== PC O-16:0_22:4 ==

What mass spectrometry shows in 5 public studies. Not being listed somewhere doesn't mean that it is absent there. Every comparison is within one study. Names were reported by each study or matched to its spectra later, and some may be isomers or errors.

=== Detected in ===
• blood plasma (Homo sapiens)  2 studies
• breast cancer xenograft (Homo sapiens with Mus musculus)  1 study
• breast cancer xenograft (Homo sapiens with Mus musculus with Gallus gallus)  1 study
• embryonic fibroblasts (Mus musculus)  1 study
• spleen B cells (Mus musculus)  1 study

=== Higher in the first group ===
• human primary triple-negative breast cancer patient-derived xenograft tumour tissue | chick CAM engraftment vs ex vivo slice culture, day 9 | 3.1x (n=3)
• human primary triple-negative breast cancer patient-derived xenograft tumour tissue | day 9 vs day 2 on chick CAM, fresh fragments | 1.9x (n=3)